**Effect of water deficit on carotenoids in ripening Merlot grape berries at E-L stage 37**

Merlot vines in the field were either irrigated weekly or kept under moderate water deficit (midday stem water potential between −1.0 and −1.4 MPa) from about 25 days after flowering. Whole berries were sampled during ripening, at E-L stage 37 (95–100 days after flowering), in two seasons. Carotenoids, chlorophyll b and tocopherols were quantified by C30 liquid chromatography with diode-array detection. Zeaxanthin is formed from violaxanthin via antheraxanthin in the xanthophyll cycle, which plants use to dissipate excess light energy.

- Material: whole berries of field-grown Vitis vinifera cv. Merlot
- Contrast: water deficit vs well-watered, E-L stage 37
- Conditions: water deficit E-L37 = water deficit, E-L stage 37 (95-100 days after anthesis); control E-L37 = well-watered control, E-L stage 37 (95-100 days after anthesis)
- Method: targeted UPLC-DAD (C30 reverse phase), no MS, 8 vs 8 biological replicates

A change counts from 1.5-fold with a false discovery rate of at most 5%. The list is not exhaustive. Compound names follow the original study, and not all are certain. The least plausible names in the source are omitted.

Of 10 compounds compared, 1 was higher and none lower in “water deficit E-L37” than in “control E-L37”.

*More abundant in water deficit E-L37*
molecule	factor	consistent replicates	q
Zeaxanthin	1.5-fold	8/8	0.003

Zeaxanthin concentration is about 1.5-fold higher in berries from water-deficit vines, and the difference appears in samples from both seasons.